# 1-Carboxyethylleucine

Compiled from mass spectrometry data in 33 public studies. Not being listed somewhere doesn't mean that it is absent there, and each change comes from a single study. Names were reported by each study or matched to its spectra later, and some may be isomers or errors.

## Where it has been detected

blood plasma (Homo sapiens) — 7 studies
blood serum (Homo sapiens) — 3 studies
blood serum (Mus musculus) — 3 studies
urine (Homo sapiens) — 2 studies
feces (Homo sapiens) — 2 studies
liver (Mus musculus) — 2 studies
feces (Felis catus) — 1 study
saliva (Homo sapiens) — 1 study
Ramos cells (Homo sapiens) — 1 study
skin (Homo sapiens) — 1 study
glioblastoma xenograft (Homo sapiens with Mus musculus) — 1 study
pancreas (Homo sapiens) — 1 study
ISE6 cells (Ixodes scapularis with Anaplasma phagocytophilum) — 1 study
ISE6 cells (Ixodes scapularis with Borrelia burgdorferi) — 1 study
gastrocnemius muscle (Mus musculus) — 1 study
lung (Mus musculus) — 1 study
lens (Mus musculus) — 1 study
lens fiber cells (Mus musculus) — 1 study
skeletal muscle (Mus musculus) — 1 study
visceral white adipose tissue (Mus musculus) — 1 study
prostate (Mus musculus) — 1 study
placenta (Mus musculus) — 1 study
quadriceps muscle (Mus musculus) — 1 study
brain (Mus musculus) — 1 study
striatum (Mus musculus) — 1 study
blood serum (Rattus norvegicus) — 1 study
blood serum (Sus scrofa) — 1 study
heart (Sus scrofa) — 1 study

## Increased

venous blood serum of healthy adult men | after maximal exercise vs at rest, untrained men | 7.3-fold (n=7)
venous blood serum of healthy adult men | after maximal exercise vs at rest, endurance athletes | 6.2-fold (n=11)
venous blood serum of healthy adult men | after maximal exercise vs at rest, natural bodybuilders | 4.3-fold (n=9)
venous blood serum of healthy adult men | after maximal exercise vs at rest, sprinters | 6.5-fold (n=8)
lyophilized dairy products made from cow's milk | yogurt (fermented) vs non-fermented milk | quantified only in yogurt (n=5)
pancreatic tissue from patients with pancreatic ductal adenocarcinoma | PDAC tumor vs non-tumor pancreatic tissue | 1.5-fold (n=33)

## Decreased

blood serum of 87-week-old female C57BL/6J mice | calorie restriction in two meals (fasted overnight) vs ad libitum feeding (not fasted) | 1.5-fold (n=8)
lenses of wild-type C57BL/6J mice | postnatal day 3 vs embryonic day 18 | 2.2-fold (n=4)
quadriceps muscle of adult male C57BL/6NTac mice | 30 min after i.p. glucose vs fasted, on regular water | 2.1-fold (n=7)